Title: Polar metabolites detected in primary proximal tubule cells from Atg7 proximal tubule knockout and control mice

Proximal tubule epithelial cells were isolated and cultured from the kidneys of 24-week-old mice. Some mice lacked Atg7 only in this segment, through Cre recombinase driven by the gamma-glutamyltransferase 1 promoter, and the others were littermate controls. ATG7 is the E1-like enzyme that autophagy needs to lipidate LC3 and conjugate ATG12, so these knockouts cannot carry out canonical autophagy. Cell extracts were analysed by hydrophilic interaction chromatography with negative-mode mass spectrometry, and compounds were named by matching accurate mass, isotope pattern and fragments against a metabolome database.

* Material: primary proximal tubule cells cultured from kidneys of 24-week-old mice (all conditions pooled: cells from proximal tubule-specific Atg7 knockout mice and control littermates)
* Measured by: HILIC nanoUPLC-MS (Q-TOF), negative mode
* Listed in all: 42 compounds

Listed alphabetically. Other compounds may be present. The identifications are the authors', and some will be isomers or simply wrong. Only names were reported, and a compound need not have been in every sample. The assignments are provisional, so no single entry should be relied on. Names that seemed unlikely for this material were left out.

* Acetyl-CoA
* ADP-ribose
* AMP
* Arginine
* Argininosuccinic acid
* Asparagine
* Aspartic acid
* ATP
* CDP-ethanolamine
* CMP
* CMP-N-acetylneuraminic acid
* Coenzyme A
* Cytidine
* FAD
* Fructose 6-phosphate
* Glucose 6-phosphate
* Glutamic acid
* Glutamine
* Glutathione
* Glutathione disulfide
* Glycerol 3-phosphate
* Inosine
* Linoleic acid
* Lysine
* Malic acid
* myo-Inositol
* Myristic acid
* NAD+
* NADH
* NADP+
* NADPH
* Palmitic acid
* Phosphocholine
* Phosphocreatine
* Phosphoethanolamine
* Ribose 5-phosphate
* Serine
* Taurine
* Threonine
* UDP-glucuronic acid
* UDP-N-acetylglucosamine
* UMP

The list is typical of the polar contents of a cultured epithelial cell. It holds adenine, cytidine and uridine nucleotides, both oxidized and reduced forms of the NAD and NADP cofactors, glutathione with its disulfide, glycolytic and pentose phosphate sugar phosphates, and nucleotide sugars such as UDP-glucuronic acid and UDP-N-acetylglucosamine. Reduced cofactors such as NADH and NADPH, and reduced glutathione, can oxidize during extraction, so the forms detected need not reflect their balance in living cells.